Title: PC O-34:3

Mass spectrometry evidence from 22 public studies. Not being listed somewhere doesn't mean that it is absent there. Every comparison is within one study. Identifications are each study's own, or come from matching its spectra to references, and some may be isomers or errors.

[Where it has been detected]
- blood serum (Homo sapiens) — 4 studies
- blood plasma (Homo sapiens) — 4 studies
- peripheral blood mononuclear cells (Homo sapiens) — 1 study
- Huh7 cells (Homo sapiens) — 1 study
- colorectal tumor (Homo sapiens) — 1 study
- DLD-1 cells (Homo sapiens) — 1 study
- colorectal cancer organoids (Homo sapiens) — 1 study
- monocyte-derived macrophages (Homo sapiens with Mycobacterium tuberculosis) — 1 study
- blood plasma (Macaca fascicularis with Plasmodium knowlesi) — 1 study
- bone marrow plasma (Macaca fascicularis with Plasmodium knowlesi) — 1 study
- blood plasma (Macaca mulatta with Plasmodium knowlesi) — 1 study
- gastrocnemius muscle (Mus musculus) — 1 study
- spleen B cells (Mus musculus) — 1 study
- heart (Mus musculus) — 1 study
- renal proximal tubule cells (Mus musculus) — 1 study
- alveolar macrophages (Mus musculus) — 1 study
- blood plasma (Rattus norvegicus) — 1 study

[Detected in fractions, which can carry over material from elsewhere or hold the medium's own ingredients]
- bone marrow, blood plasma (Macaca mulatta with Plasmodium knowlesi) — 1 study

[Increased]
- EDTA blood plasma of adults; 6-month convalescence vs acute COVID-19: 1.9x (n=117)

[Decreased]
- EDTA blood plasma of adults; acute COVID-19 (at hospital admission) vs healthy controls: 2.3x (n=28)
- serum of hospitalized COVID-19 patients; moderate vs mild COVID-19: 1.9x (n=16)
- serum of hospitalized COVID-19 patients; severe vs mild COVID-19: 1.7x (n=17)